# Serum metabolites in female mice receiving cecal contents from exercise-trained versus sedentary donors, after hindlimb immobilization

Exercise-naive adult female C57BL/6J mice were cleared of gut microbes with polyethylene glycol. They then received repeated cecal content transfers from donors that had either run on weighted wheels for eight weeks or stayed sedentary. All recipients then had one hindlimb cast for 10 days to cause disuse atrophy, and their serum was compared by untargeted LC-MS/MS.

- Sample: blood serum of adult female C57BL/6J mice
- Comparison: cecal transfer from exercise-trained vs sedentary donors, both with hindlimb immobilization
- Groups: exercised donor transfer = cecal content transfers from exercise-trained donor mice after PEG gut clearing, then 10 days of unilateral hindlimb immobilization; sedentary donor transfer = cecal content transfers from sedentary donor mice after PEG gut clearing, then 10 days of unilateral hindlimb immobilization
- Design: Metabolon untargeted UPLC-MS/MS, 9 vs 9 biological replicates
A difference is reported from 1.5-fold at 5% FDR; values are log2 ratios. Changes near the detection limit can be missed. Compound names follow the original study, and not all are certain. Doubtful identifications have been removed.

Of 800 compounds compared, 6 were higher and 1 lower in “exercised donor transfer” than in “sedentary donor transfer”.

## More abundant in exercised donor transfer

| molecule | log2 ratio | consistent replicates |
| --- | --- | --- |
| 4-Hydroxyhippuric acid | +1.6 | 8/9 |
| 4-Hydroxyphenylacetic acid sulfate | +1.5 | 9/9 |
| Pipecolic acid | +1.4 | 9/9 |
| Oxindole-3-acetic acid | +1.4 | 9/9 |
| 4-Amino-5-hydroxymethyl-2-methylpyrimidine | +1.3 | 9/9 |
| 4-Hydroxyphenylacetic acid | +1.1 | 9/9 |

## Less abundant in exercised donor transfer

| molecule | log2 ratio | consistent replicates |
| --- | --- | --- |
| 5-Aminovaleric acid betaine | -0.7 | 9/9 |

Most of the compounds that rise are products of gut bacterial metabolism. These include the tyrosine-derived 4-hydroxyphenylacetic acid and its sulfate, 4-hydroxyhippuric acid, and the tryptophan-derived oxindole-3-acetic acid. Pipecolic acid, a lysine catabolite that bacteria can produce, is also higher in recipients of exercise-trained donor material.